== Heart lipids after four weeks of swimming versus sedentary mice, positive-ion LC-MS ==

Hearts from C57BL/6J mice that swam for four weeks were compared with hearts from sedentary mice, using reverse-phase LC-MS lipidomics in positive ion mode. Swimming training induces physiological cardiac hypertrophy in mice. The study connects this to glucose-6-phosphate dehydrogenase and the NADPH produced by the pentose phosphate pathway.

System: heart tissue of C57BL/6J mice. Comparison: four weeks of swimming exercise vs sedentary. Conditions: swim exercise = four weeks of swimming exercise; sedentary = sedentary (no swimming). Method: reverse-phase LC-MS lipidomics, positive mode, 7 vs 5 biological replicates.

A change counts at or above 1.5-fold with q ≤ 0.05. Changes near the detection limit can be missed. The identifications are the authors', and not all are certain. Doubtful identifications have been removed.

Of 132 compounds compared, 7 were higher and 2 lower in “swim exercise” than in “sedentary”.

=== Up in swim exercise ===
- PC O-34:2  3.1x, q=0.0003
- PE 18:1_18:2  2x, q=0.001
- PC O-32:1  1.9x, q=0.01
- PE 16:0_18:2  1.9x, q=0.002
- PE P-18:0_18:1  1.8x, q=0.02
- PE 18:0_18:2  1.8x, q=0.002
- PE P-18:1_18:2  1.6x, q=0.02

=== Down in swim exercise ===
- TG 18:1_18:2_22:6  4x, q=0.006
- PI 40:6  1.8x, q=0.01

The higher species in exercised hearts include ether-linked PC and plasmalogen PE, along with diacyl PE carrying linoleic acid (18:2). PI 40:6, which most likely carries stearic acid and DHA, is lower. The strongest decrease is a single DHA-containing triglyceride; triglyceride levels in heart samples can vary with the amount of adherent fat or blood, so that row deserves caution.